Title: Nitrogen stress versus nutrient-replete growth in the diatom Chaetoceros affinis: targeted negative-mode metabolites

The diatom Chaetoceros affinis was grown either in nutrient-replete L1 medium or with nitrate lowered to 5 µM. Replete cultures were harvested in exponential phase, and nitrogen-stressed cultures once growth rate and yield had fallen below the replete controls. Intracellular metabolites were quantified per cell with a targeted negative-mode LC-MS/MS panel.

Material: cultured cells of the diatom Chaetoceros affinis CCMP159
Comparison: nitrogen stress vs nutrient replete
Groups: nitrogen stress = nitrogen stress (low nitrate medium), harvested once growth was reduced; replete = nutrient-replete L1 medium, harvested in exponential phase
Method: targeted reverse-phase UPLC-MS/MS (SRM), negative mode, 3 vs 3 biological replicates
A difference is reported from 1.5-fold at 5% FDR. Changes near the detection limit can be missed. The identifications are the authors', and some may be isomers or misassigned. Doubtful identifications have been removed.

Of 31 compounds compared, 2 were higher and none lower in “nitrogen stress” than in “replete”.

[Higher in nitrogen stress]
Orotic acid [4.3-fold, 3/3 agree]
2,3-Dihydroxypropane-1-sulfonic acid [2.8-fold, 3/3 agree]

Orotic acid, an intermediate of de novo pyrimidine synthesis, rose under nitrogen stress. So did the sulfonate 2,3-dihydroxypropane-1-sulfonate. Neither compound fell.